# 5-Acetylamino-6-amino-3-methyluracil

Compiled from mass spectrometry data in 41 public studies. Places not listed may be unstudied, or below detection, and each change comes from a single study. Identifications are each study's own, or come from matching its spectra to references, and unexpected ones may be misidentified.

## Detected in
- blood plasma (Homo sapiens) — 16 studies
- blood serum (Homo sapiens) — 9 studies
- feces (Homo sapiens) — 5 studies
- urine (Homo sapiens) — 4 studies
- colostrum (Homo sapiens) — 1 study
- blood (Homo sapiens) — 1 study
- bronchial epithelial lining fluid (Homo sapiens) — 1 study
- sputum (Homo sapiens) — 1 study
- breast milk (Homo sapiens) — 1 study
- skin (Homo sapiens) — 1 study
- meconium (Homo sapiens) — 1 study
- blood plasma (Homo sapiens with Trypanosoma brucei) — 1 study
- semen (Homo sapiens) — 1 study
- pancreas (Homo sapiens) — 1 study
- synovial fluid (Homo sapiens) — 1 study

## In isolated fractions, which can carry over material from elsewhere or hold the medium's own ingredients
- urine, extracellular vesicles (Homo sapiens) — 1 study

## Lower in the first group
- transplant recipients at acute GVHD onset vs healthy sibling donors — human EDTA blood plasma from adults in HLA-identical sibling stem cell transplant pairs — 2.1x (n=26)